# DG 16:0_18:0

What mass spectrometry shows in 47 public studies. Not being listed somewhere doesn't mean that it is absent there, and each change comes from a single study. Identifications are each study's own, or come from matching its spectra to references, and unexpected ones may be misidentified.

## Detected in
liver (Mus musculus); 3 studies
blood plasma (Homo sapiens); 2 studies
blood serum (Homo sapiens); 2 studies
heart (Mus musculus); 2 studies
coelomic fluid (Azumapecten farreri); 1 study
wing (Bombyx mori); 1 study
cultured cells (Candida glabrata); 1 study
seed (Coffea arabica); 1 study
CHO-K1 cells (Cricetulus griseus); 1 study
blood serum (Gallus gallus); 1 study
HEK293T cells (Homo sapiens); 1 study
iPSC-derived brain organoids (Homo sapiens); 1 study
LIM1215 cells (Homo sapiens); 1 study
breast milk (Homo sapiens); 1 study
N/TERT-1 cells (Homo sapiens); 1 study
cortical organoids (Homo sapiens); 1 study
lung (Homo sapiens); 1 study
gingiva (Homo sapiens); 1 study
HepG2 cells (Homo sapiens); 1 study
OVCAR-8 cells (Homo sapiens); 1 study
cerebral cortex (Homo sapiens); 1 study
gastrocnemius muscle (Mus musculus); 1 study
EO771 cells (Mus musculus); 1 study
skin wound (Mus musculus); 1 study
skin (Mus musculus); 1 study
C2C12 cells (Mus musculus); 1 study
hepatocytes (Mus musculus); 1 study
milk (Mus musculus); 1 study
brain (Mus musculus); 1 study
kidney (Mus musculus); 1 study
bone marrow-derived megakaryocytes (Mus musculus); 1 study
cerebral cortex (Mus musculus); 1 study
colon contents (Mus musculus); 1 study
colon contents (Mus musculus with Trichinella spiralis); 1 study
alveolar macrophages (Mus musculus); 1 study
cultured cells (Mycobacterium smegmatis); 1 study
skeletal muscle satellite cells (Ovis aries); 1 study
left ventricle (Papio anubis); 1 study
cultured cells (Saccharomyces cerevisiae); 1 study
backfat (Sus scrofa); 1 study
abdominal subcutaneous adipose tissue (Sus scrofa); 1 study
bone marrow adipose tissue (Sus scrofa); 1 study
mesenteric adipose tissue (Sus scrofa); 1 study
epicardial adipose tissue (Sus scrofa); 1 study
omental adipose tissue (Sus scrofa); 1 study
intermuscular adipose tissue (Sus scrofa); 1 study
mammary adipose tissue (Sus scrofa); 1 study
subcutaneous adipose tissue (Sus scrofa); 1 study
pericardial adipose tissue (Sus scrofa); 1 study
perirenal adipose tissue (Sus scrofa); 1 study
retroperitoneal adipose tissue (Sus scrofa); 1 study
spleen-associated adipose tissue (Sus scrofa); 1 study
perivascular adipose tissue (Sus scrofa); 1 study
liver (Sus scrofa); 1 study
blubber (Tursiops truncatus); 1 study

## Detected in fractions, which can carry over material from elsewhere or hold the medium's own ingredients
Huh7 cells, Golgi apparatus (Homo sapiens); 1 study

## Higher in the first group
ASN2 deletion vs wild type, both 3 h in DMEM [Candida glabrata cells incubated in DMEM]: 9.8x (n=6)
palmitate (0.25 mM, 24 h) vs untreated [human HepG2 hepatoma cells]: 2x (n=3)
methionine-choline deficient diet vs control diet [liver of mice]: 1.5x (n=6)
day 7 thrombopoietin culture vs freshly isolated day 0 [megakaryocytes from bone marrow of C57BL/6J mice]: 2.2x (n=3)

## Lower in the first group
Trichinella spiralis infection (8 dpi) vs uninfected [colon contents of male C57BL/6 mice]: 1.8x (n=6)
palmitoleic acid (5 µM, 2 days) vs DMSO [mouse EO771 breast cancer cells]: 4x (n=3)
aged (12 months) vs young (8 weeks), both after ischemia-reperfusion injury [kidneys of male C57BL/6J mice]: 1.5x (n=3)